Kaempferol 3-glucuronide

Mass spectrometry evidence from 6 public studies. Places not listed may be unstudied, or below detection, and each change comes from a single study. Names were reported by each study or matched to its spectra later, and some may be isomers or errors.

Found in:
• wine (Vitis vinifera) — 2 studies
• fruit (Fragaria x ananassa) — 1 study
• grape juice (Vitis labrusca) — 1 study
• leaf (Vitis vinifera) — 1 study
• cane (Vitis vinifera) — 1 study